Sugarbeet (Beta vulgaris) taproot metabolites after 120 days of storage at 12 °C compared with harvest

Greenhouse-grown sugarbeet taproots were profiled at harvest or after 120 days in a humid chamber at 12 °C, an unfavourable storage temperature at which respiration and sucrose loss are faster. Freeze-dried longitudinal sections of individual roots were analysed by untargeted liquid chromatography–tandem mass spectrometry.

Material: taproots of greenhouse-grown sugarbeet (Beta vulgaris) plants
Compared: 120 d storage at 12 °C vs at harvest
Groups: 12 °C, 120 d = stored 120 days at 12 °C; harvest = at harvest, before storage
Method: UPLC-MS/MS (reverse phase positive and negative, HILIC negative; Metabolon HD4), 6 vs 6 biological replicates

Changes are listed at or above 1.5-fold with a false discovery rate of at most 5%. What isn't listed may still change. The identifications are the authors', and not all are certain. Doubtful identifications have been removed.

Of 309 compounds compared, 47 were higher and 46 lower in “12 °C, 120 d” than in “harvest”.

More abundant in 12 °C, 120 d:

| molecule | factor | consistent replicates | q |
| --- | --- | --- | --- |
| Fructose | 29x | 6/6 | 2e-05 |
| Ribonic acid | 17x | 6/6 | 9e-05 |
| Xylose | 15x | 6/6 | 8e-08 |
| N-Acetylglucosamine or N-Acetylgalactosamine | 10x | 6/6 | 2e-07 |
| 1-Kestose | 10x | 6/6 | 0.001 |
| 2,3-Dihydroxybutyric acid | 7.4x | 6/6 | 0.0002 |
| Ornithine | 5.4x | 6/6 | 9e-05 |
| Arginine | 5.1x | 6/6 | 9e-05 |
| SQMG 18:2 (tentative) | 5.1x | 5/5 | 0.003 |
| S-Methylmethionine | 4.6x | 6/6 | 0.0005 |
| N-Acetylglutamine | 4.6x | 6/6 | 0.003 |
| Mannose | 4.5x | 6/6 | 2e-05 |
| Erythronic acid (tentative) | 4.3x | 6/6 | 0.0004 |
| Glucose | 4.3x | 6/6 | 0.0002 |
| gamma-Glu-Ser | 4.2x | 6/6 | 0.008 |
| Orotic acid | 4x | 6/6 | 0.0003 |
| gamma-Glu-His | 4x | 6/6 | 0.02 |
| Ribitol | 3.6x | 6/6 | 0.0005 |
| Fructoselysine | 3.6x | 6/6 | 0.002 |
| 5-Methylthioribose | 3.3x | 6/6 | 0.03 |
| gamma-Glu-Thr | 3x | 6/6 | 0.01 |
| gamma-Glu-Phe | 3x | 6/6 | 0.02 |
| Arabinose | 2.8x | 6/6 | 0.0001 |
| Vanillin | 2.7x | 6/6 | 0.003 |
| Proline | 2.7x | 6/6 | 0.001 |
| Ribulonic acid or Xylulonic acid or Lyxonic acid (tentative) | 2.7x | 4/5 | 0.05 |
| Arabonic acid or Xylonic acid | 2.7x | 6/6 | 0.008 |
| gamma-Glu-Leu | 2.6x | 6/6 | 0.02 |
| gamma-Glu-Glu | 2.5x | 6/6 | 0.003 |
| 5-Methyl-2'-deoxycytidine | 2.5x | 4/4 | 0.02 |
| Betaine aldehyde | 2.4x | 6/6 | 0.003 |
| Phenylalanine | 2.3x | 6/6 | 0.03 |
| gamma-Glu-Val | 2.3x | 6/6 | 0.02 |
| Mannitol or Sorbitol | 2.2x | 6/6 | 0.002 |
| Stachydrine | 2.2x | 6/6 | 0.002 |
| 6-Oxopiperidine-2-carboxylic acid | 2.2x | 6/6 | 0.02 |
| Allantoic acid | 2.1x | 6/6 | 0.04 |
| Histidine | 2.1x | 6/6 | 0.02 |
| Arabitol or Xylitol | 2.1x | 6/6 | 0.004 |
| 1-Methyladenosine | 2.1x | 5/6 | 0.02 |
| N6,N6,N6-Trimethyllysine | 2.1x | 6/6 | 0.0007 |
| gamma-Glu-Ile (tentative) | 2x | 6/6 | 0.04 |
| Sedoheptulose | 1.8x | 6/6 | 0.002 |
| Phe-Gly | 1.8x | 5/5 | 0.02 |
| Threonine | 1.7x | 6/6 | 0.04 |
| Serine | 1.6x | 6/6 | 0.04 |
| myo-Inositol | 1.5x | 6/6 | 0.007 |

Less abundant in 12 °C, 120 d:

| compound | factor | consistent replicates | q |
| --- | --- | --- | --- |
| Glutathione disulfide | 16x | 2/2 | 0.01 |
| Phosphocholine | 12x | 6/6 | 4e-06 |
| Glycerophosphoglycerol | 6.2x | 6/6 | 5e-06 |
| UDP-galactose | 5.1x | 6/6 | 0.003 |
| Spermine | 4.5x | 5/5 | 0.001 |
| Tyramine | 3.8x | 6/6 | 0.02 |
| Glycerophosphoinositol (tentative) | 3.7x | 6/6 | 7e-05 |
| Phytic acid | 3.6x | 6/6 | 0.02 |
| UDP-glucose | 3.6x | 6/6 | 0.001 |
| S-Adenosylmethionine | 3.2x | 6/6 | 0.0001 |
| CMP | 2.9x | 6/6 | 0.002 |
| LPA 16:0 | 2.9x | 3/3 | 0.02 |
| NMN | 2.8x | 6/6 | 9e-05 |
| Adenylyl-(3'-5')-uridine | 2.8x | 5/5 | 0.004 |
| Lysine | 2.8x | 6/6 | 0.0005 |
| Glycerol 3-phosphate | 2.5x | 6/6 | 0.002 |
| Ribose | 2.4x | 6/6 | 0.003 |
| Adenine | 2.4x | 6/6 | 0.002 |
| Dehydrophytosphingosine (tentative) | 2.4x | 6/6 | 0.01 |
| MGDG 18:3_18:3 (tentative) | 2.3x | 5/5 | 0.005 |
| DG 18:2_18:3 (tentative) | 2.3x | 6/6 | 0.003 |
| DG 16:0_18:3 (tentative) | 2.2x | 6/6 | 0.02 |
| Fumaric acid | 2.2x | 6/6 | 0.02 |
| Nicotinic acid riboside | 2.1x | 6/6 | 0.004 |
| Glutaric acid | 2.1x | 6/6 | 0.04 |
| PA 18:2_18:3 (tentative) | 2.1x | 6/6 | 0.003 |
| PC 18:2_18:3 (tentative) | 2x | 6/6 | 0.02 |
| Phosphoethanolamine | 2x | 6/6 | 0.001 |
| Salicylic acid | 2x | 6/6 | 0.002 |
| Pseudouridine | 2x | 6/6 | 0.03 |
| 12,13-DiHOME | 2x | 6/6 | 0.03 |
| Cytidine | 1.9x | 6/6 | 0.003 |
| Glucose 6-phosphate | 1.9x | 6/6 | 0.02 |
| Uridine | 1.9x | 6/6 | 0.007 |
| Pyridoxine | 1.9x | 6/6 | 0.003 |
| Dehydroascorbic acid | 1.8x | 6/6 | 0.02 |
| Ketoleucine | 1.8x | 6/6 | 0.05 |
| 5'-Methylthioadenosine | 1.7x | 6/6 | 0.003 |
| Phytosphingosine | 1.7x | 6/6 | 0.008 |
| Galactose 1-phosphate | 1.7x | 6/6 | 0.01 |
| Pyruvic acid | 1.6x | 6/6 | 0.006 |
| PA 16:0_18:3 (tentative) | 1.6x | 6/6 | 0.02 |
| N-Acetylmethionine | 1.6x | 5/6 | 0.04 |
| Guanosine | 1.6x | 6/6 | 0.02 |
| Gly-Val | 1.6x | 6/6 | 0.02 |
| DG 18:2_18:2 (tentative) | 1.5x | 6/6 | 0.03 |

Fructose rises about 29-fold and glucose about 4-fold, and the fructosyl-sucrose 1-kestose also increases, which points to extensive sucrose breakdown. Many gamma-glutamyl dipeptides are higher, while oxidized glutathione drops about 16-fold. Phosphocholine, UDP-sugars, a galactolipid and several diacylglycerols decline.